**Tyr-Leu**

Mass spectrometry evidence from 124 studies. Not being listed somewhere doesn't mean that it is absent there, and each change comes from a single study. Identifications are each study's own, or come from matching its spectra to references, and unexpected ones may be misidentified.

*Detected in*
• feces (Mus musculus): 16 studies
• feces (Homo sapiens): 11 studies
• colon contents (Mus musculus): 5 studies
• saliva (Homo sapiens): 3 studies
• cecal contents (Mus musculus): 3 studies
• liver (Mus musculus): 3 studies
• leaf (Arabidopsis thaliana): 2 studies
• feces (Bos taurus): 2 studies
• liver (Eleutheronema tetradactylum): 2 studies
• intestinal contents (Mus musculus): 2 studies
• intestinal contents (Acrossocheilus fasciatus): 1 study
• salivary gland (Aedes aegypti): 1 study
• cultured cells (Alexandrium pacificum): 1 study
• feces (Andrias davidianus): 1 study
• hindgut (Apis mellifera): 1 study
• hemolymph (Apis mellifera): 1 study
• leaf (Arabidopsis thaliana with Botrytis cinerea): 1 study
• whole plant (Arabidopsis thaliana): 1 study
• leaf (Arabidopsis thaliana with Pseudomonas syringae): 1 study
• polyp (Aurelia coerulea): 1 study
• polyp (Aurelia coerulea with Bacillus paramycoides): 1 study
• fruiting body (Auricularia heimuer): 1 study
• leaf (Avena sativa): 1 study
• cultured cells (Bacillus siamensis): 1 study
• jejunum (Bos grunniens): 1 study
• jejunum (Bos grunniens with Escherichia coli): 1 study
• jejunum (Bos grunniens with Escherichia coli with Pediococcus pentosaceus): 1 study
• leaf (Chimonobambusa quadrangularis): 1 study
• pistil (Clematis): 1 study
• CHO cells (Cricetulus griseus): 1 study
• intestine (Ctenopharyngodon idella): 1 study
• bulbil (Dioscorea polystachya): 1 study
• brain (Eleutheronema tetradactylum): 1 study
• intestine (Eleutheronema tetradactylum): 1 study
• cecal contents (Gallus gallus): 1 study
• cecum (Gallus gallus): 1 study
• jejunal contents (Gallus gallus): 1 study
• HepG2 cells (Homo sapiens): 1 study
• blood serum (Homo sapiens): 1 study
• HCT116 cells (Homo sapiens): 1 study
• bronchoalveolar lavage fluid (Homo sapiens): 1 study
• HK-2 cells (Homo sapiens): 1 study
• HEK293 cells (Homo sapiens): 1 study
• diabetic foot ulcer (Homo sapiens with Staphylococcus aureus): 1 study
• seminal plasma (Homo sapiens): 1 study
• biliary organoids (Homo sapiens): 1 study
• HepaRG cells (Homo sapiens): 1 study
• hepatocytes (Homo sapiens): 1 study
• colorectum (Homo sapiens): 1 study
• cultured cells (Klebsiella pneumoniae): 1 study
• intestinal contents (Micropterus salmoides): 1 study
• blood serum (Mus musculus): 1 study
• feces (Mus musculus with Rhizopus microsporus): 1 study
• hepatocellular carcinoma (Mus musculus): 1 study
• intestine (Mus musculus): 1 study
• subcutaneous adipose tissue (Mus musculus): 1 study
• gut contents (Mus musculus): 1 study
• root (Nicotiana tabacum): 1 study
• leaf (Nicotiana tabacum): 1 study
• cultured cells (Nostoc sp.): 1 study
• longissimus dorsi muscle (Oryctolagus cuniculus): 1 study
• rumen fluid (Ovis aries): 1 study
• colonic contents (Ovis aries): 1 study
• longissimus dorsi muscle (Ovis aries): 1 study
• rhizome (Paris polyphylla): 1 study
• pod (Phaseolus vulgaris): 1 study
• cecal contents (Rattus norvegicus): 1 study
• feces (Rattus norvegicus): 1 study
• esophagus (Rattus norvegicus): 1 study
• blood serum (Rattus norvegicus): 1 study
• hepatocytes (Rattus norvegicus): 1 study
• midgut (Sesamia inferens): 1 study
• liver (Silurus meridionalis): 1 study
• intestinal contents (Siniperca chuatsi): 1 study
• fruit (Solanum lycopersicum): 1 study
• root (Sorghum bicolor): 1 study
• cultured cells (Streptomyces virginiae): 1 study
• feces (Sus scrofa): 1 study
• ileal contents (Sus scrofa): 1 study
• leaf (Zea mays): 1 study
• fermented mung bean sour liquid (microbial community with Vigna radiata): 1 study
• fermented vegetable (microbial community with Brassica napus with Allium chrysanthum): 1 study
• stinky tofu brine (microbial community with Glycine max): 1 study

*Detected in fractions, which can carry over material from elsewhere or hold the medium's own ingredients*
• cultured cells, culture medium (Saccharomyces cerevisiae): 2 studies
• root exudate, root exudates (Arabidopsis thaliana): 1 study
• cell suspension culture, soluble fraction (Arabidopsis thaliana): 1 study
• cultured cells, culture medium (Enterococcus faecium): 1 study
• leaf, nanovesicles (Eruca vesicaria subsp. sativa): 1 study
• root, root exudates (Glycine max): 1 study
• hepatocytes, culture medium (Homo sapiens): 1 study
• cultured cells, culture medium (Lacticaseibacillus rhamnosus): 1 study
• leaf surface, surface exudates (Lactuca sativa with Escherichia coli): 1 study
• cultured cells, culture medium (Limosilactobacillus fermentum): 1 study
• root, root exudates (Musa acuminata): 1 study
• cultured cells, culture medium (Pseudarthrobacter oxydans): 1 study
• cultured cells, culture medium (Saccharomyces cerevisiae with Weissella confusa): 1 study
• cultured cells, culture medium (Weissella confusa): 1 study

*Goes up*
• high-fat diet vs normal chow, both under normal light/dark cycle [cecal contents of male C57BL/6J mice]: 9.2x (n=6)
• uric acid (6400 µmol/L, 48 h) vs MRS medium alone [conditioned MRS medium of Lacticaseibacillus rhamnosus M2b cultures]: 3.2x (n=6)
• confrontation culture with fungal pathogen vs KH13 grown alone [mycelium of Streptomyces strain KH13 (Streptomyces virginiae) scraped from CPDA plates]: 3.9x (n=3)
• Weissella confusa-conditioned medium vs fresh YPDM [culture supernatant of Saccharomyces cerevisiae F23]: 1.9x (n=3)
• after vs before S. cerevisiae F23 cultivation in Weissella-conditioned medium [culture supernatant of Saccharomyces cerevisiae F23 vs culture supernatant of Weissella confusa AR1038 grown in YPDM, filter-sterilized]: 2x (n=3)
• 12 h vs 1 h of fermentation [mung bean sour liquid, a traditionally fermented food]: 1.5x (n=6)
• 24 h vs 1 h of fermentation [mung bean sour liquid, a traditionally fermented food]: 7.1x (n=6)
• calcium and magnesium deficiency vs complete Hoagland's solution [leaves (7th leaf, midrib removed, at flower budding) of cigar tobacco Nicotiana tabacum cultivar Haiyan 101]: 1.7x (n=6)
• 30 days vs 0 days of fermentation [Changsha stinky tofu fermentation brine]: 1.9x (n=6)
• 45 days vs 0 days of fermentation [Changsha stinky tofu fermentation brine]: 14x (n=6)
• 60 days vs 0 days of fermentation [Changsha stinky tofu fermentation brine]: 9.9x (n=6)

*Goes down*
• 6400 µmol/L uric acid (48 h) vs plain MRS medium [conditioned MRS culture medium of Limosilactobacillus fermentum strain M5e grown anaerobically]: 2.9x (n=3)
• antibiotic treatment vs none, both PRV-infected (2 dpi) [feces of mice]: 9.5x (n=4)
• chemical plus organic fertilizer vs chemical fertilizer alone [roots of Nicotiana tabacum plants grown in rhizoboxes]: 1.6x (n=3)